Title: LPC O-18:0

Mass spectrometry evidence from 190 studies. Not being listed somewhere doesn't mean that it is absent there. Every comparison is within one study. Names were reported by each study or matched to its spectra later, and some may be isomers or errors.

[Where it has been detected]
* blood serum (Mus musculus): 19 studies
* blood serum (Homo sapiens): 16 studies
* blood plasma (Homo sapiens): 15 studies
* liver (Mus musculus): 13 studies
* feces (Mus musculus): 10 studies
* blood plasma (Mus musculus): 7 studies
* saliva (Homo sapiens): 4 studies
* colon contents (Mus musculus): 4 studies
* heart (Mus musculus): 4 studies
* blood serum (Rattus norvegicus): 4 studies
* HCT116 cells (Homo sapiens): 3 studies
* blood serum (Sus scrofa): 3 studies
* cecal contents (Mus musculus): 2 studies
* colon (Mus musculus): 2 studies
* kidney (Mus musculus): 2 studies
* coral fragment (Acropora digitifera): 1 study
* brain (Apis mellifera): 1 study
* blood serum (Bos taurus): 1 study
* ovary (Canis lupus familiaris): 1 study
* blood plasma (Canis lupus familiaris): 1 study
* semen (Capra hircus): 1 study
* antler tip mesenchyme (Cervus nippon): 1 study
* visceral mass (Corbicula fluminea): 1 study
* hindgut (Cyprinus carpio): 1 study
* hindgut (Cyprinus carpio with Aeromonas hydrophila): 1 study
* brain (Eleutheronema tetradactylum): 1 study
* epidermis (Epinephelus fuscoguttatus x Epinephelus lanceolatus): 1 study
* hepatopancreas (Eriocheir sinensis): 1 study
* blood serum (Felis catus): 1 study
* cecum (Gallus gallus): 1 study
* liver (Gallus gallus): 1 study
* blood (Homo sapiens): 1 study
* HONE-1 cells (Homo sapiens): 1 study
* myometrium (Homo sapiens): 1 study
* colorectal tumor (Homo sapiens): 1 study
* NCI-H28 cells (Homo sapiens): 1 study
* bronchoalveolar lavage fluid (Homo sapiens with Mycoplasma pneumoniae): 1 study
* aortic valve (Homo sapiens): 1 study
* HEK293T cells (Homo sapiens): 1 study
* MDA-MB-231 cells (Homo sapiens): 1 study
* skeletal muscle (Homo sapiens): 1 study
* heart left ventricle (Homo sapiens): 1 study
* breast cancer xenograft (Homo sapiens with Mus musculus with Gallus gallus): 1 study
* HEK293 cells (Homo sapiens): 1 study
* diabetic foot ulcer (Homo sapiens with Staphylococcus aureus): 1 study
* NCI-H460 cells (Homo sapiens): 1 study
* HEC-1-B cells (Homo sapiens): 1 study
* left atrial appendage (Homo sapiens): 1 study
* A549 cells (Homo sapiens): 1 study
* A549 cells (Homo sapiens with Alphainfluenzavirus influenzae): 1 study
* 786-O xenograft tumor (Homo sapiens with Mus musculus): 1 study
* biliary organoids (Homo sapiens): 1 study
* uterine fluid (Homo sapiens): 1 study
* blood plasma (Homo sapiens with Plasmodium falciparum): 1 study
* THP-1 macrophages (Homo sapiens): 1 study
* H9 embryonic stem cells (Homo sapiens): 1 study
* follicular fluid (Homo sapiens): 1 study
* cerebral cortex (Homo sapiens): 1 study
* PANC-1 cells (Homo sapiens): 1 study
* SW1990 cells (Homo sapiens): 1 study
* colon (Macaca fascicularis): 1 study
* hippocampus (Mus musculus): 1 study
* ileal contents (Mus musculus): 1 study
* sperm (Mus musculus): 1 study
* hematopoietic stem cells (Mus musculus): 1 study
* testis (Mus musculus): 1 study
* oral squamous cell carcinoma (Mus musculus): 1 study
* gastrocnemius muscle (Mus musculus): 1 study
* bone marrow-derived osteoclasts (Mus musculus): 1 study
* BV-2 cells (Mus musculus): 1 study
* skin wound (Mus musculus): 1 study
* spleen B cells (Mus musculus): 1 study
* 4T1 tumor (Mus musculus): 1 study
* skeletal muscle (Mus musculus): 1 study
* skin (Mus musculus): 1 study
* colorectal tumor (Mus musculus): 1 study
* colon contents (Mus musculus with Toxoplasma gondii): 1 study
* gut contents (Mus musculus): 1 study
* inner ear (Mus musculus): 1 study
* NIH-3T3 cells (Mus musculus): 1 study
* CD8-positive T cells (Mus musculus): 1 study
* brown adipose tissue (Mus musculus): 1 study
* bone marrow-derived macrophages (Mus musculus): 1 study
* macrophages (Mus musculus): 1 study
* colon contents (Mus musculus with Trichinella spiralis): 1 study
* ovary (Mytilus edulis): 1 study
* testis (Mytilus edulis): 1 study
* abdominal aorta (Oryctolagus cuniculus): 1 study
* skeletal muscle satellite cells (Ovis aries): 1 study
* longissimus dorsi muscle (Ovis aries): 1 study
* blood plasma (Rattus norvegicus): 1 study
* liver (Rattus norvegicus): 1 study
* colon (Rattus norvegicus): 1 study
* esophagus (Rattus norvegicus): 1 study
* feces (Rattus norvegicus): 1 study
* intestinal contents (Rattus norvegicus): 1 study
* hippocampus (Rattus norvegicus): 1 study
* intestine (Seriola dumerili): 1 study
* blood plasma (Sus scrofa): 1 study
* backfat (Sus scrofa): 1 study
* perivascular adipose tissue (Sus scrofa): 1 study
* bone marrow adipose tissue (Sus scrofa): 1 study
* mesenteric adipose tissue (Sus scrofa): 1 study
* epicardial adipose tissue (Sus scrofa): 1 study
* liver (Sus scrofa): 1 study

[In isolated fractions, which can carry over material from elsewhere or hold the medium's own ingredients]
* Huh7 cells, Golgi apparatus (Homo sapiens): 1 study
* gastric cancer organoids, culture medium (Homo sapiens): 1 study

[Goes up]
* chick CAM engraftment vs ex vivo slice culture, day 9 — human primary triple-negative breast cancer patient-derived xenograft tumour tissue — 2.1x (n=3)
* 48 h activation vs naive (0 h) — splenic CD8+ T cells from 8-week-old C57BL/6J mice, cultured in vitro — 9.6x (n=3)
* 96 h after activation vs naive (0 h) — splenic CD8+ T cells from 8-week-old C57BL/6J mice, cultured in vitro — 7.5x (n=3)
* Trichinella spiralis infection (8 dpi) vs uninfected — colon contents of male C57BL/6 mice — 4.4x (n=6)
* high-fat diet vs control diet — liver of male ICR mice — 1.6x (n=6)

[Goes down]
* FH-deficient RCC vs no-tumor controls — human blood plasma — 4.1x (n=10)
* FH-deficient RCC vs FH-wildtype RCC — human blood plasma — 2.6x (n=10)
* carbapenem-susceptible K. pneumoniae sepsis vs culture-negative sepsis — serum of adult sepsis patients — 2.4x (n=15)
* fatal vs asymptomatic COVID-19 — serum of adult COVID-19 patients without major comorbidities — 1.8x (n=16)
* end-stage renal disease vs healthy — blood serum of adults — 1.7x (n=68)
* Darapladib vs no inhibitor, both during 5 days of RANKL-induced osteoclast differentiation — osteoclasts differentiated with RANKL from mouse bone marrow-derived macrophages — 1.8x (n=5)
* influenza A virus infection (MOI 1, 12 h) vs mock — human Calu-3 lung adenocarcinoma cells — 1.8x (n=4)
* acute Toxoplasma gondii ME49 infection (day 10) vs PBS-gavaged uninfected — colonic contents of female C57BL/6J mice — 4.1x (n=6)
* ECI2 overexpression vs negative control vector — human HCT116 colorectal cancer cells — 2.4x (n=3)
* Buyang Huanwu decoction vs untreated, both after middle cerebral artery occlusion — hippocampus of male Sprague-Dawley rats — 2.1x (n=8)
* insulin adipogenic induction vs uninduced — cultured skeletal muscle satellite cells isolated from longissimus dorsi of 1-day-old Hu sheep — 5x (n=6)
* Acaca deficiency vs control, day 8 after LCMV infection — donor T follicular helper cells sorted from spleens of mouse recipients 8 days after LCMV infection — 1.8x (n=4)

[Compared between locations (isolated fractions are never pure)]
* ovary vs testis — Mytilus edulis — 4.8x higher (n=43)